Title: Intracellular metabolites of Streptomyces clavuligerus F613-1 mycelium after 24 h in low-organic-nitrogen medium (HILIC, positive ion mode)

Streptomyces clavuligerus is the industrial source of clavulanic acid, a β-lactamase inhibitor derived from arginine and a glycolytic three-carbon unit. Strain F613-1 mycelium was grown in shake flasks in ML medium containing 0.4% soybean peptone as the organic nitrogen source, harvested at 24 h, washed in PBS, quenched in liquid nitrogen and extracted with methanol/acetonitrile for untargeted LC-MS.

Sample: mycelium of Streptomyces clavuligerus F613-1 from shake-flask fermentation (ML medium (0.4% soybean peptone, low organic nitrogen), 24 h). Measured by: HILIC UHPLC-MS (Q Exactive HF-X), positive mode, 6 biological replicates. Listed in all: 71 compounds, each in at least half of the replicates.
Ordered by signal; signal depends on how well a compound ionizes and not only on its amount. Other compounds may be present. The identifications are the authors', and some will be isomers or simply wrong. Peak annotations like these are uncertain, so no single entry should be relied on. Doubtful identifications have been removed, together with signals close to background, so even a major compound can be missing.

  Isoleucine
  Phenylalanine
  Arginine
  Glutamine
  Alanine
  GABA
  Threonine
  Cytosine
  Methionine
  Guanosine
  Choline
  Nicotinic acid
  Lysine
  Asparagine
  Tyrosine
  Cytidine
  Histidine
  beta-Alanine
  Adenine
  Serine
  Adenosine
  Uridine
  Tryptophan
  Ser-Val
  1-Pyrroline-5-carboxylic acid
  Pro-Gly
  N-Acetylglucosamine
  Gly-Pro
  2-Aminoadipic acid
  Pro-Ala
  Hypoxanthine
  Glycine
  5'-Methylthioadenosine
  Pro-Val
  Deoxycytidine
  Gly-Leu
  Nicotinamide
  Glycerol 2-phosphate
  Pro-Asp
  Gln-Leu
  Gln-Val
  N-Acetylornithine
  Phe-Pro
  Glu-Ala
  Thr-Pro
  Deoxyguanosine
  Val-Pro
  N-Acetylglutamic acid
  Pro-Arg
  Citrulline
  Phe-Gly
  Pro-Lys
  Riboflavin
  Pyridoxal
  Thr-Gln
  Val-Ile
  Gly-Val
  Pro-Pro
  Diaminopimelic acid
  Ser-Leu
  Thr-Arg
  Thr-Thr
  S-Adenosylhomocysteine
  Tyr-Pro
  Ergothioneine
  Pro-Phe
  Val-Lys
  Val-Val
  Thiamine
  Thymidine
  Xanthosine

Free amino acids dominate, led by isoleucine, phenylalanine and arginine, the last being a direct precursor of clavulanic acid. Many short dipeptides rich in proline are detected, which likely stem from the soybean peptone digest in the medium. Arginine-pathway intermediates such as N-acetylornithine, N-acetylglutamic acid and citrulline are also present, alongside ergothioneine, which streptomycetes synthesize.